**Mouse quadriceps metabolites one hour after intraperitoneal glucose compared with the fasted state**

Male C57BL/6NTac mice that had drunk plain water for five days were fasted overnight. Quadriceps muscle was collected either directly in the fasted state or 60 minutes after an intraperitoneal glucose injection of 2 g/kg.

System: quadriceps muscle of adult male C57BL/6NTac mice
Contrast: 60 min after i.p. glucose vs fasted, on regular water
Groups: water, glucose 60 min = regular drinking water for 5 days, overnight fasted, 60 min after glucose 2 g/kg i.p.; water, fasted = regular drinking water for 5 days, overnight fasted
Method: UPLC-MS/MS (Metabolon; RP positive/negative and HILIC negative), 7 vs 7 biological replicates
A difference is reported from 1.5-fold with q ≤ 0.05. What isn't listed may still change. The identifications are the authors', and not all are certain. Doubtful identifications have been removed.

Of 585 compounds compared, 1 was higher and 1 lower in “water, glucose 60 min” than in “water, fasted”.

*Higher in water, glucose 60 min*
Corticosterone [3.3×]

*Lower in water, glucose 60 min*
Leucine [1.5×]

Corticosterone rises in glucose-injected muscle. Because the fasted mice were not injected, this may reflect handling and injection stress rather than glucose itself. Leucine falls modestly, which is consistent with insulin released after the glucose load restraining muscle protein breakdown.